Nicotinamide riboside diet and heart lipids (positive-mode reversed-phase LC-MS) in Taz knockout mice

Taz knockout mice lack the cardiolipin-remodelling enzyme tafazzin and model the cardiomyopathy of Barth syndrome. Knockout mice were fed control chow or chow enriched with nicotinamide riboside, a precursor of NAD+, for eight weeks. Heart lipids, including cardiolipins, triglycerides and phosphatidylcholines, were analysed by reversed-phase LC-MS in positive ion mode.

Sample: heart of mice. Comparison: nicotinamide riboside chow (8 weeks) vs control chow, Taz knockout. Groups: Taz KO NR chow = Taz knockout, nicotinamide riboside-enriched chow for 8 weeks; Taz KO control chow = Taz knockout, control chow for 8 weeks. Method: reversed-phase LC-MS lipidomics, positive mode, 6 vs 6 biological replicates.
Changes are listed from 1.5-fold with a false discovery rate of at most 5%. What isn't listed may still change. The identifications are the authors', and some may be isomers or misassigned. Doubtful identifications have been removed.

Of 186 compounds compared, 9 were higher and 8 lower in “Taz KO NR chow” than in “Taz KO control chow”.

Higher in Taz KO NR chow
CL 68:6	3×, 6/6 agree
CL 70:6	2.7×, 6/6 agree
MLCL 54:5	2.5×, 6/6 agree
CE 20:4	2.1×, 5/6 agree
PC O-38:4	2.1×, 6/6 agree
CL 68:5	1.9×, 6/6 agree
PC P-36:4	1.9×, 6/6 agree
LPC 22:4	1.9×, 6/6 agree
CL 70:5	1.8×, 6/6 agree

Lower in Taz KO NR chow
LPC 20:5	4.2×, 6/6 agree
CL 72:7	2.6×, 6/6 agree
TG 52:8	2.4×, 6/6 agree
PC O-36:6	2.4×, 6/6 agree
PC O-36:5	2×, 6/6 agree
TG 54:9	1.8×, 6/6 agree
PC P-40:6	1.8×, 6/6 agree
PC P-40:7	1.8×, 6/6 agree

A few shorter cardiolipins are higher on the supplemented diet, including CL 68:6, 70:6 and 68:5, while CL 72:7 is lower. Lysophosphatidylcholine 20:5 and a few polyunsaturated triglycerides and ether phosphatidylcholines are lower.